Title: PE 30:2

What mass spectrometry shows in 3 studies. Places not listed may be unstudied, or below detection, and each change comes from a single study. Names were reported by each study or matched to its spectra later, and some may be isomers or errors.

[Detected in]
- adult (Caenorhabditis elegans) — 1 study
- cultured cells (Saccharomyces cerevisiae) — 1 study
- ocean water column (microbial community) — 1 study